# Annotated metabolites in tomato leaves, mock-inoculated and infected with Phytophthora infestans

Leaves of tomato plants (cultivar Santa Cruz Kada) were either mock-inoculated with water or inoculated with sporangia of the late blight oomycete Phytophthora infestans. Infected leaves were collected at several times between 4 and 96 hours after inoculation and extracted with methanol for untargeted liquid chromatography–mass spectrometry. Only the major features that separated the groups were given names, so this is a short list of annotated compounds rather than a full inventory of the leaf.

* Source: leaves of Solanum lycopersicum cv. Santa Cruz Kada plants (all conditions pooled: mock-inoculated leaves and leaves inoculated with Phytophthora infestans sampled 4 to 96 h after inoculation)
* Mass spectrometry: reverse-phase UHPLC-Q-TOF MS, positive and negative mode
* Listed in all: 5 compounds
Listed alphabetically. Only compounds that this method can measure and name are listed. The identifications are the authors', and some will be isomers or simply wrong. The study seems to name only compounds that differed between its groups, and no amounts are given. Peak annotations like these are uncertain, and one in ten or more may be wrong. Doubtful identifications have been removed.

* Dehydrotomatine
* Malic acid
* Oleic acid
* Tomatidine
* Tomatine

Three of the names are tomato steroidal alkaloids: the glycoalkaloids tomatine and dehydrotomatine, and tomatidine, the aglycone of tomatine. These are well-known defence compounds in Solanum leaves. The names come from accurate mass, fragmentation spectra and database matching, not from comparison with authentic standards, and they cover mock-inoculated and infected leaves together.